CL 64:4

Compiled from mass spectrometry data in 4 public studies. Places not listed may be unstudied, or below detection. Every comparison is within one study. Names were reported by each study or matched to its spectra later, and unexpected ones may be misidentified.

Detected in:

  cultured cells (Escherichia coli) | 1 study
  RAW264.7 cells (Mus musculus) | 1 study
  cultured cells (Mycolicibacterium smegmatis) | 1 study
  cultured cells (Saccharomyces cerevisiae) | 1 study

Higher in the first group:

  patA deletion vs wild type — Mycolicibacterium smegmatis mc2 155 cells grown to mid-log phase in 7H9 medium — 1.9× (n=6)